Lung metabolites in female ApoE-deficient mice after 6 months of cigarette smoke versus filtered air

Female ApoE-/- mice were exposed whole-body to diluted mainstream smoke from 3R4F reference cigarettes for 3 hours a day, 5 days a week, for 6 months, or to filtered air in parallel. A right lung lobe collected the day after the last exposure was profiled by untargeted liquid chromatography-mass spectrometry.

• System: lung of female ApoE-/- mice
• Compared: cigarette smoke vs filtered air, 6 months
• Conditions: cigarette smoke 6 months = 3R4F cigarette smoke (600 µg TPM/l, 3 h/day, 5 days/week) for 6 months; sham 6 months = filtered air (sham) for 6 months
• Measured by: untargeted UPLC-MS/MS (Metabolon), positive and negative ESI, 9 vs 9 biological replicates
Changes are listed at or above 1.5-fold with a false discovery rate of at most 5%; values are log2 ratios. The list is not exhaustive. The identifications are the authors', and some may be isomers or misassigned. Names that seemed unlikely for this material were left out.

Of 622 compounds compared, 57 were higher and 21 lower in “cigarette smoke 6 months” than in “sham 6 months”.

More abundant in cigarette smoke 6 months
epsilon-(gamma-Glutamyl)lysine: +2.3, 9/9 agree, q=1e-10; Dihydrobiopterin: +2.1, 9/9 agree, q=1e-07; Cysteine-glutathione disulfide: +1.8, 9/9 agree, q=0.01; Itaconic acid: +1.7, 9/9 agree, q=1e-07; Pterin: +1.7, 9/9 agree, q=0.0004; Deoxycytidine: +1.7, 9/9 agree, q=2e-05; Bilirubin: +1.7, 9/9 agree, q=0.0003; Quinolinic acid: +1.6, 9/9 agree, q=6e-05; Leu-Gln (tentative): +1.6, 9/9 agree, q=0.02; LPS 16:0 (tentative): +1.6, 9/9 agree, q=1e-07; N-Palmitoleoyltaurine (tentative): +1.5, 9/9 agree, q=0.0003; Cystathionine: +1.5, 9/9 agree, q=1e-05; Methyl glucopyranoside: +1.5, 9/9 agree, q=1e-06; N-Acetylputrescine: +1.5, 9/9 agree, q=1e-07; Biopterin: +1.4, 9/9 agree, q=0.005; Phe-Gly: +1.4, 9/9 agree, q=0.004; N-Acetylaspartic acid: +1.3, 9/9 agree, q=2e-07; Deoxyinosine: +1.3, 9/9 agree, q=0.0005; Methylsuccinic acid: +1.2, 9/9 agree, q=0.0005; LPI 18:1 (tentative): +1.1, 9/9 agree, q=0.004; 3-Hydroxypyridine sulfate: +1.1, 8/8 agree, q=0.01; beta-Citrylglutamic acid: +1.1, 9/9 agree, q=0.002; Leu-Gly: +1.0, 7/9 agree, q=0.03; Ribose 1-phosphate: +1.0, 8/9 agree, q=0.02.
N-Oleoyl taurine: +1.0, 8/9 agree, q=0.009; Guanidinoethyl sulfonate: +1.0, 9/9 agree, q=0.002; Glycerophosphoinositol (tentative): +1.0, 9/9 agree, q=0.0002; Putrescine: +1.0, 9/9 agree, q=0.006; Thymidine: +0.9, 9/9 agree, q=0.0002; Cysteine: +0.9, 9/9 agree, q=0.003; LPC P-16:0 (tentative): +0.9, 9/9 agree, q=3e-05; N-Acetylalanine: +0.9, 9/9 agree, q=0.004; Thioproline: +0.9, 9/9 agree, q=0.0002; Phe-Ala: +0.9, 8/9 agree, q=0.02; MG 16:1 (tentative): +0.8, 8/9 agree, q=0.01; LPI 16:0 (tentative): +0.8, 8/9 agree, q=0.01; CDP-choline: +0.8, 9/9 agree, q=0.008; Deoxyuridine: +0.8, 8/9 agree, q=0.01; 3-Hydroxyhexanoylcarnitine: +0.8, 9/9 agree, q=0.001; LPG 18:0: +0.8, 8/9 agree, q=0.01; dCMP: +0.8, 7/8 agree, q=0.02; N-Palmitoyltaurine: +0.8, 9/9 agree, q=0.002; UDP-N-acetylglucosamine or UDP-N-acetylgalactosamine: +0.8, 8/9 agree, q=0.04; MG 22:6 (tentative): +0.7, 8/9 agree, q=0.03; LPI 18:2 (tentative): +0.7, 9/9 agree, q=0.02; CAR 22:5 (tentative): +0.7, 7/8 agree, q=0.03; LPG 16:0 (tentative): +0.7, 9/9 agree, q=0.004; Glutarylcarnitine: +0.7, 9/9 agree, q=0.01.
N-Acetylmethionine: +0.7, 8/9 agree, q=0.03; Tyr-Gly: +0.7, 8/9 agree, q=0.02; Dihydrouridine: +0.7, 9/9 agree, q=0.02; HexCer 18:1;O2/16:0: +0.7, 8/9 agree, q=0.05; LPG 18:1 (tentative): +0.7, 9/9 agree, q=0.01; CAR 4:0: +0.6, 9/9 agree, q=0.008; Hercynine (tentative): +0.6, 9/9 agree, q=0.003; N-Linoleoyltaurine (tentative): +0.6, 9/9 agree, q=0.009; 1-Methyladenosine: +0.6, 9/9 agree, q=0.007.

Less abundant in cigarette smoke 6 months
SM 39:2;O2 (tentative): -1.4, 7/7 agree, q=0.0002; Nicotinamide N-oxide: -1.1, 9/9 agree, q=0.0007; NMN: -1.0, 5/5 agree, q=0.03; 1-Methyl-4-imidazoleacetic acid: -1.0, 9/9 agree, q=0.0007; SM 37:1;O2 (tentative): -1.0, 9/9 agree, q=0.007; SM 38:2;O2 (tentative): -0.9, 9/9 agree, q=0.0001; Trimethylamine N-oxide: -0.8, 9/9 agree, q=0.0004; PC 18:0_18:1: -0.8, 9/9 agree, q=0.009; SM 38:1;O2 (tentative): -0.8, 9/9 agree, q=0.007; Ribonic acid: -0.7, 9/9 agree, q=9e-08; SM 18:1;O2/14:0 or SM 16:1;O2/16:0 (tentative): -0.7, 9/9 agree, q=0.002; SM 18:1;O2/22:1 or SM 18:2;O2/22:0 or SM 16:1;O2/24:1 (tentative): -0.7, 9/9 agree, q=0.01; SM 18:1;O2/18:1 or SM 18:2;O2/18:0: -0.7, 9/9 agree, q=0.0003; PC 18:0_22:6: -0.7, 9/9 agree, q=0.008; SM 40:3;O2 (tentative): -0.6, 9/9 agree, q=0.003; DG 18:2_22:6 (tentative): -0.6, 7/7 agree, q=0.002; Imidazolepropionic acid: -0.6, 7/8 agree, q=0.04; SM 18:2;O2/18:1 (tentative): -0.6, 7/7 agree, q=0.001.
SM 33:1;O2 (tentative): -0.6, 9/9 agree, q=0.003; PE P-18:0/18:1: -0.6, 9/9 agree, q=0.005; SM 18:2;O2/23:1 (tentative): -0.6, 8/8 agree, q=0.002.

Metabolites tied to inflammation and oxidative stress rise with smoke, including itaconate, pterins, quinolinate, cysteine-glutathione disulfide and bilirubin, the antioxidant formed from biliverdin after heme oxygenase breaks down heme. Many sphingomyelins fall by about one and a half- to two-and-a-half-fold. Whole lung includes blood and infiltrating immune cells, so part of the change may reflect altered cell composition.